**Serum metabolites of ApoE-knockout mice on a high-choline diet (negative-ion targeted LC-MS)**

Male ApoE-deficient mice, which develop atherosclerosis readily, were fed a choline-rich diet to promote plaque formation and were given oral saline for four months as the untreated control arm. Gut bacteria convert dietary choline into trimethylamine, which the liver oxidizes to trimethylamine N-oxide (TMAO), a metabolite linked to atherosclerosis. Serum was profiled with a targeted panel in negative ion mode.

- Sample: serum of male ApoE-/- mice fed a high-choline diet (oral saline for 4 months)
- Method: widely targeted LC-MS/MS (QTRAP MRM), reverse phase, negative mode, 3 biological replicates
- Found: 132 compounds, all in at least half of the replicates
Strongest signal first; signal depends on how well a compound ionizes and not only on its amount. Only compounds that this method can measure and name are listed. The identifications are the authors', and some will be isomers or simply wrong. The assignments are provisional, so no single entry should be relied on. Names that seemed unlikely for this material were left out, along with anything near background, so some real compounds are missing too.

LPE 18:2; LPE 16:0; LPE 20:4; 12-HETE; Phenylalanine; Tryptophan; Methylmalonic acid; LPE 22:6; Succinic acid; Uric acid; LPE 18:1; 2-Hydroxy-3-methylbutyric acid; Arachidonic acid; LPA 16:0; 3-Hydroxybutyric acid; FA 22:4; LPA 18:2; Citric acid; Malonic acid; Lactic acid; FA 22:5; 2-Oxoadipic acid; Indoxyl sulfate; LPA 18:1.
Taurocholic acid; p-Cresol glucuronide; LPA 20:4; Glutamic acid; Arginine; Citrulline; 2-Hydroxyisocaproic acid; N-Acetylleucine; Isethionic acid; Sebacic acid; Quinic acid; 9-HODE; Glutaric acid; Allantoin; 13-HODE; Taurine; 3-Hydroxyisovaleric acid; N-Acetylglucosamine; Tauro-beta-muricholic acid; Glutamine; 12,13-EpOME; Hexanoylglycine; FA 20:2; Hexadecanedioic acid.
Tyrosine; Threonine; N-Acetylalanine; Cholic acid; 2-Oxoglutaric acid; Hypoxanthine; N-Lactoyl-phenylalanine; Pyruvic acid; Tetradecanedioic acid; 4-Hydroxybenzoic acid; Deoxycholic acid; Glu-Val; Methylsuccinic acid; Imidazoleacetic acid; Isovalerylglycine; Phosphoserine; Glucose; 9,10-EpOME; Propionylglycine; Hydroxyphenyllactic acid; 12,13-DiHOME; Benzoic acid; Histidine; 3-Hydroxy-3-methylglutaric acid.
Hippuric acid; Octadecanedioic acid; LPA 22:6; Tauroursodeoxycholic acid; 15-HETE; Docosahexaenoic acid; Kynurenic acid; gamma-Glu-Ala; Orotic acid; Adipic acid; 2-Hydroxyglutaric acid; 4-Pyridoxic acid; Cysteine; Phenylpyruvic acid; Homocitrulline; N6-Acetyllysine; gamma-Glu-Gln; Hyodeoxycholic acid; beta-Muricholic acid; 7-Ketolithocholic acid; Uridine; Deoxyuridine; Asparagine; Biopterin.
Phenyllactic acid; Phenylacetic acid; N-Acetylvaline; Mevalonic acid; N-Acetylglutamic acid; Dihydroorotic acid; Myristic acid; Phenylacetylglutamine; 3-Ureidopropionic acid; 3,4-Dihydroxyphenylacetic acid; Thymidine; Indole-3-propionic acid; Indole-3-carboxaldehyde; Indole-3-carboxylic acid; N-Acetylthreonine; Deoxyguanosine; Taurohyodeoxycholic acid; Quinolinic acid; Adenine; Glucuronic acid; 4-Hydroxyphenylacetic acid; Pyroglutamic acid; Kynurenine; Carnosine.
Gluconic acid; 1-Methylhistidine; Guanosine; S-Adenosylhomocysteine; N-Acetylarginine; Sorbitol; TXB2; 9-OxoODE; Hypotaurine; Ile-Val; Azelaic acid; Chenodeoxycholic acid.

Lysophosphatidylethanolamines and the eicosanoid 12-HETE lead the ranking. 12-HETE is released largely by platelets during clotting, so its serum level partly reflects ex vivo production. Microbially derived compounds such as indoxyl sulfate and p-cresol glucuronide are also detected.